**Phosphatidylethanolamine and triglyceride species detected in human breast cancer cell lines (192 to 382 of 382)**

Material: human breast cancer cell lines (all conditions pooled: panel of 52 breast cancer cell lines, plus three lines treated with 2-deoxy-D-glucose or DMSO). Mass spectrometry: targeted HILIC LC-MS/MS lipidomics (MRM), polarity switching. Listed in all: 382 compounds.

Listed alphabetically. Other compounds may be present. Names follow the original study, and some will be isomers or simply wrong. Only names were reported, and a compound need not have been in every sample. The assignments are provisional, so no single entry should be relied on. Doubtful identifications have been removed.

* TG 18:1_31:0
* TG 18:1_31:1
* TG 18:1_32:0
* TG 18:1_32:1
* TG 18:1_32:2
* TG 18:1_32:3
* TG 18:1_32:4
* TG 18:1_33:1
* TG 18:1_34:1
* TG 18:1_34:2
* TG 18:1_34:3
* TG 18:1_34:4
* TG 18:1_34:6
* TG 18:1_35:1
* TG 18:1_36:2
* TG 18:1_36:3
* TG 18:1_36:4
* TG 18:1_36:5
* TG 18:1_36:6
* TG 18:1_37:2
* TG 18:1_37:3
* TG 18:1_37:4
* TG 18:1_38:2
* TG 18:1_38:3
* TG 18:1_38:4
* TG 18:1_38:5
* TG 18:1_38:6
* TG 18:1_40:4
* TG 18:1_40:5
* TG 18:1_40:6
* TG 18:1_40:7
* TG 18:2_26:0
* TG 18:2_26:1
* TG 18:2_28:0
* TG 18:2_28:1
* TG 18:2_29:0
* TG 18:2_30:0
* TG 18:2_30:1
* TG 18:2_31:0
* TG 18:2_31:1
* TG 18:2_32:0
* TG 18:2_32:1
* TG 18:2_32:2
* TG 18:2_32:3
* TG 18:2_33:0
* TG 18:2_33:1
* TG 18:2_33:2
* TG 18:2_34:0
* TG 18:2_34:1
* TG 18:2_34:2
* TG 18:2_34:3
* TG 18:2_35:0
* TG 18:2_35:1
* TG 18:2_35:2
* TG 18:2_36:1
* TG 18:2_36:2
* TG 18:2_36:3
* TG 18:2_36:4
* TG 18:2_37:1
* TG 18:2_37:2
* TG 18:2_37:3
* TG 18:2_38:1
* TG 18:2_38:2
* TG 18:2_38:3
* TG 18:2_38:4
* TG 18:2_38:5
* TG 18:2_38:6
* TG 18:2_40:5
* TG 18:2_40:6
* TG 18:3_28:0
* TG 18:3_30:0
* TG 18:3_30:1
* TG 18:3_31:0
* TG 18:3_32:0
* TG 18:3_32:1
* TG 18:3_33:0
* TG 18:3_33:1
* TG 18:3_34:0
* TG 18:3_34:1
* TG 18:3_34:2
* TG 18:3_35:1
* TG 18:3_36:0
* TG 18:3_36:1
* TG 18:3_36:2
* TG 18:3_38:3
* TG 18:3_38:4
* TG 20:0_32:2
* TG 20:0_32:3
* TG 20:1_32:1
* TG 20:1_32:2
* TG 20:1_34:2
* TG 20:1_34:3
* TG 20:1_36:2
* TG 20:1_36:3
* TG 20:1_36:4
* TG 20:2_30:0
* TG 20:2_32:0
* TG 20:2_32:1
* TG 20:2_32:2
* TG 20:2_34:1
* TG 20:2_34:2
* TG 20:2_34:3
* TG 20:2_36:1
* TG 20:2_36:2
* TG 20:2_36:3
* TG 20:2_36:4
* TG 20:3_30:0
* TG 20:3_30:1
* TG 20:3_32:0
* TG 20:3_32:1
* TG 20:3_32:2
* TG 20:3_34:0
* TG 20:3_34:1
* TG 20:3_34:2
* TG 20:3_34:3
* TG 20:3_36:1
* TG 20:3_36:2
* TG 20:3_36:3
* TG 20:3_36:4
* TG 20:3_38:5
* TG 20:4_28:0
* TG 20:4_30:0
* TG 20:4_30:1
* TG 20:4_31:0
* TG 20:4_32:0
* TG 20:4_32:1
* TG 20:4_33:0
* TG 20:4_33:1
* TG 20:4_33:2
* TG 20:4_34:0
* TG 20:4_34:1
* TG 20:4_34:2
* TG 20:4_34:3
* TG 20:4_34:4
* TG 20:4_35:1
* TG 20:4_36:0
* TG 20:4_36:1
* TG 20:4_36:2
* TG 20:4_36:3
* TG 20:4_36:4
* TG 20:4_38:2
* TG 20:4_38:3
* TG 20:4_38:4
* TG 20:4_38:5
* TG 20:4_38:6
* TG 20:5_30:0
* TG 20:5_32:0
* TG 20:5_32:1
* TG 20:5_34:0
* TG 20:5_34:1
* TG 20:5_34:3
* TG 20:5_36:1
* TG 20:5_36:2
* TG 20:5_36:3
* TG 20:5_38:5
* TG 22:4_30:0
* TG 22:4_32:0
* TG 22:4_32:1
* TG 22:4_34:0
* TG 22:4_34:1
* TG 22:4_34:2
* TG 22:4_36:2
* TG 22:4_36:3
* TG 22:5_30:0
* TG 22:5_32:0
* TG 22:5_32:1
* TG 22:5_34:0
* TG 22:5_34:1
* TG 22:5_34:2
* TG 22:5_34:3
* TG 22:5_36:1
* TG 22:5_36:2
* TG 22:5_36:3
* TG 22:5_38:5
* TG 22:5_38:6
* TG 22:6_30:0
* TG 22:6_30:1
* TG 22:6_32:0
* TG 22:6_32:1
* TG 22:6_32:2
* TG 22:6_33:1
* TG 22:6_34:0
* TG 22:6_34:1
* TG 22:6_34:2
* TG 22:6_36:1
* TG 22:6_36:2
* TG 22:6_36:3
* TG 22:6_36:4
* TG 22:6_38:4
* TG 22:6_38:5
* TG 22:6_38:6